Polar metabolites detected by LC-MS in the Antarctic bivalve Aequiyoldia eightsii

Aequiyoldia eightsii is a small deposit-feeding bivalve from shallow Antarctic sediments that regularly meets low oxygen while buried. Animals were collected by divers near Rothera Research Station. Some were kept at about 0 °C, and others were warmed at 1 °C per hour until just before heat coma. Polar extracts of the whole body, with the foot removed, were analysed by reverse-phase liquid chromatography-mass spectrometry in positive ion mode, and the list covers both groups together.

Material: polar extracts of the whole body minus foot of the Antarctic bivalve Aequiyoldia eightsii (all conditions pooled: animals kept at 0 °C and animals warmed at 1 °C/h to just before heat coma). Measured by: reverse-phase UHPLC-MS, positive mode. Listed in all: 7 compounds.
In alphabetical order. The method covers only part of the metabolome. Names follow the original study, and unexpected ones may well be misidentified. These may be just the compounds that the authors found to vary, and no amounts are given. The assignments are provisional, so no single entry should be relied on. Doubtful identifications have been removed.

- CAR 3:0
- CAR 4:0
- Leucine
- Malic acid
- Methionine
- Succinic acid
- Tryptophan

The names include amino acids, two short-chain acylcarnitines (propanoyl- and butanoylcarnitine), and the four-carbon dicarboxylic acids succinate and malate, which bivalves can accumulate during anaerobic metabolism. Leucine cannot be told apart from its isomer isoleucine by mass alone, so that name may stand for either.